Metabolites in skeletal muscle of adult male Esr1-floxed control mice (rows 1–272 of 544)

Skeletal muscle was taken from 8-month-old male C57BL/6 mice carrying loxP sites around Esr1, the gene for estrogen receptor alpha, but no Cre recombinase, so the receptor is intact. These animals were the controls for muscle-specific Esr1 knockout mice in a study of how muscle estrogen signalling supports mitochondrial function and insulin sensitivity. The tissue was snap-frozen and profiled by untargeted liquid chromatography–tandem mass spectrometry.

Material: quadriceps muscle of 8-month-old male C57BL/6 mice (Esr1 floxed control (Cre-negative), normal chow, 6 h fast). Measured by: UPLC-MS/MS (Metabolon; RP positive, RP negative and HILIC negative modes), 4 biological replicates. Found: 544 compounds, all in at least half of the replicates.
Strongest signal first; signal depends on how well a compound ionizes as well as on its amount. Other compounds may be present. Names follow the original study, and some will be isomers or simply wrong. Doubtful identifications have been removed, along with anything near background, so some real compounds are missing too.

1. Creatine
2. Anserine
3. Oleic acid or Vaccenic acid
4. Palmitic acid
5. Linoleic acid
6. Carnosine
7. CAR 2:0
8. Taurine
9. Nicotinamide
10. Lactic acid
11. Glutamine
12. Alanine
13. Stearic acid
14. Palmitoleic acid
15. Proline
16. Carnitine
17. Creatinine
18. CAR 18:1
19. Choline
20. PC 16:0_20:4
21. Glutamic acid
22. CAR 16:0
23. PC 16:0_18:1
24. PC 16:0_18:2
25. Leucine
26. Isoleucine
27. Phenylalanine
28. Arginine
29. 5-Aminovaleric acid betaine
30. trans-4-Hydroxyproline
31. LPC 16:0
32. IMP
33. Phosphate
34. Malic acid
35. CAR 18:2 (tentative)
36. Glycine
37. Citrulline
38. Lysine
39. Valine
40. Methionine
41. DG 18:1_18:2
42. Arachidonic acid
43. PC 18:0_20:4
44. Urea
45. PC 16:0_16:1 (tentative)
46. Cer 18:1;O2/18:0 (tentative)
47. PC 18:0_18:2 (tentative)
48. CAR 16:1 (tentative)
49. Betaine
50. CAR 18:0
51. Threonine
52. PI 18:0_20:4
53. FA 18:3
54. Tyrosine
55. Myristic acid
56. PC 18:2_20:4 (tentative)
57. Docosahexaenoic acid
58. PC 18:0_18:1
59. PC 16:0_16:0
60. CAR 20:1 (tentative)
61. SM 18:1;O2/24:1 or SM 18:2;O2/24:0 (tentative)
62. Serine
63. Aspartic acid
64. CAR 20:2 (tentative)
65. LPC 18:0
66. DG 16:0_18:2 (tentative)
67. Inosine
68. Glycerophosphocholine
69. SM 18:1;O2/18:0
70. CAR 14:0
71. Asparagine
72. PE 18:0_20:4
73. PC 18:2_18:2
74. Deoxycarnitine
75. N6,N6,N6-Trimethyllysine
76. Threonic acid
77. Citric acid
78. 1-Methylhistamine
79. Glucose
80. DG 34:3 (tentative)
81. DG 18:1_18:1 (tentative)
82. Pentadecanoic acid
83. Phosphocholine
84. LPC 18:1
85. Tryptophan
86. Histamine
87. PC 18:1_18:2 (tentative)
88. CAR 4:0
89. PE 18:0_18:2 (tentative)
90. 3-Hydroxybutyrylcarnitine
91. MG 16:0
92. FA 22:5
93. FA 20:1
94. LPC 18:2
95. Cholesterol
96. LPE 18:0
97. DG 16:0_18:1 (tentative)
98. DG 16:1_18:1 (tentative)
99. Hypoxanthine
100. SM 37:1;O2 (tentative)
101. DG 18:2_18:2 (tentative)
102. 2-Phosphoglyceric acid
103. LPC 16:1 (tentative)
104. DG 18:2_18:3 (tentative)
105. FA 20:3
106. PC 16:0_18:0
107. MG 18:1
108. Cer 18:1;O2/16:0
109. SM 34:1;O2
110. LPE 16:0
111. Glyceric acid
112. CAR 14:1 (tentative)
113. 3-Phosphoglyceric acid
114. DG 18:2_22:6 (tentative)
115. Ergothioneine
116. FA 22:4
117. FA 17:1
118. Uridine
119. PE 18:1_20:4 (tentative)
120. Histidine
121. SM 18:1;O2/22:0 (tentative)
122. MG 18:2
123. Pantothenic acid
124. PG 16:0_18:1
125. Heptadecanoic acid
126. Galactonic acid
127. PE 16:0_20:4 (tentative)
128. N6-Carboxymethyllysine
129. DG 16:0_22:6 (tentative)
130. Xanthine
131. Adenine
132. Cytidine
133. DG 18:1_20:4 (tentative)
134. N5-Acetylornithine
135. PC P-16:0/16:0 (tentative)
136. FA 20:2
137. N-Acetylaspartic acid
138. Pipecolic acid
139. Cer 18:2;O2/18:0 (tentative)
140. Glutathione
141. EPA
142. SM 42:3;O2 (tentative)
143. PI 18:1_20:4 (tentative)
144. myo-Inositol
145. SM 38:1;O2 (tentative)
146. 3-Methylhistidine
147. CAR 18:3 (tentative)
148. CAR 20:0 (tentative)
149. Glutathione disulfide
150. CAR 8:0
151. Ribose 1-phosphate
152. PE 16:0_18:2
153. Phosphoenolpyruvic acid
154. PE P-16:0/18:1 (tentative)
155. UMP
156. CAR 20:3 (tentative)
157. DG 16:1_18:2 (tentative)
158. SM 18:1;O2/24:0
159. Fumaric acid
160. DG 16:1_16:1 (tentative)
161. Trigonelline
162. Isocitric acid
163. Hypotaurine
164. PC 18:2_18:3 (tentative)
165. Arachidic acid
166. Trimethylamine N-oxide
167. DG 18:2_20:4 (tentative)
168. CAR 20:4
169. Ornithine
170. PC P-16:0/18:1 (tentative)
171. 13-HODE or 9-HODE
172. PS 18:0_18:1
173. PE P-18:1/18:1 (tentative)
174. CAR 17:0 (tentative)
175. GMP
176. Allantoin
177. CAR 3:0
178. 15-Methylpalmitic acid
179. PE 16:0_18:1
180. Acetylglycine
181. Dehydroascorbic acid
182. DG 18:0_20:4 (tentative)
183. LPE 18:1
184. DG 16:0_20:4 (tentative)
185. Methionine sulfoxide
186. Maltotriose
187. PE P-16:0/20:4 (tentative)
188. PI 18:0_18:2
189. GABA
190. N1-Methyl-4-pyridone-3-carboxamide
191. DG 14:0_18:1 or DG 16:0_16:1 (tentative)
192. PE 18:1_18:2 (tentative)
193. CAR 22:5 (tentative)
194. 4-(Methylamino)butanoic acid
195. FA 14:1
196. LPE P-16:0 (tentative)
197. Galactitol
198. Dimethylglycine
199. 1-Methylhistidine
200. SM 18:1;O2/23:0 (tentative)
201. 5-Aminopentanoic acid
202. N-Acetylneuraminic acid
203. LPS 18:0 (tentative)
204. PE P-18:0/20:4 (tentative)
205. SM 18:0;O2/16:0 (tentative)
206. SM 36:0;O2 (tentative)
207. CAR 22:1 (tentative)
208. SM 35:1;O2
209. DG 18:0_22:6 (tentative)
210. PS 18:0_20:4
211. ADMA or SDMA
212. PS 18:0_18:2
213. PC 16:1_18:3 (tentative)
214. Erythronic acid (tentative)
215. DG 18:1_18:3 (tentative)
216. FA 19:1
217. CAR 15:0 (tentative)
218. CAR 6:0
219. Maltose
220. Mannitol or Sorbitol
221. N-Acetylserine
222. LPC P-16:0 (tentative)
223. CAR 22:6 (tentative)
224. LPI 18:0
225. N-Acetylaspartylglutamic acid
226. LPE 18:2 (tentative)
227. DG 18:0_18:2 (tentative)
228. DG 14:0_18:2 (tentative)
229. PI 16:0_20:4 (tentative)
230. Taurocholic acid
231. CAR 12:0
232. PC P-16:0/18:2 (tentative)
233. Pyroglutamic acid
234. Sulfate (tentative)
235. CAR 5:0
236. Cer 42:3;O2 (tentative)
237. MG 16:1 (tentative)
238. SM 18:1;O2/22:1 or SM 18:2;O2/22:0 or SM 16:1;O2/24:1 (tentative)
239. Tauromuricholic acid
240. Gulonic acid (tentative)
241. DG 16:0_18:3 (tentative)
242. Nicotinamide N-oxide
243. DG 16:0_20:3 (tentative)
244. PE P-18:0/18:1
245. N-Acetylmethionine
246. Glycerophosphoglycerol
247. DG 16:0_16:0 (tentative)
248. 1,5-Anhydroglucitol
249. N-Palmitoyltaurine
250. PC 16:0_18:3 (tentative)
251. PE 18:0_18:1
252. Glycerol
253. 2-Hydroxypalmitic acid
254. Mead acid
255. Sphingosine
256. PE 18:2_20:4 (tentative)
257. Nonadecanoic acid
258. CMP
259. Ribose 5-phosphate
260. 5'-Methylthioadenosine
261. Sedoheptulose 7-phosphate
262. Ribulose 5-phosphate or Xylulose 5-phosphate
263. Spermidine
264. Glycerophosphoethanolamine
265. Guanidoacetic acid
266. 3-Hydroxybutyric acid
267. PE P-16:0/18:2 (tentative)
268. 4-Guanidinobutanoic acid
269. CAR 22:4 (tentative)
270. AMP
271. 4-Hydroxybutyric acid
272. N-Acetylthreonine

Creatine leads the list, and anserine and carnosine, the histidine-containing dipeptides typical of skeletal muscle, are also near the top. Free carnitine and acetylcarnitine rank high, along with long-chain acylcarnitines such as CAR 18:1 and CAR 16:0, reflecting the muscle's reliance on fatty acid oxidation. Diet- and microbe-derived compounds such as equol sulfate and 5-aminovaleric acid betaine also appear.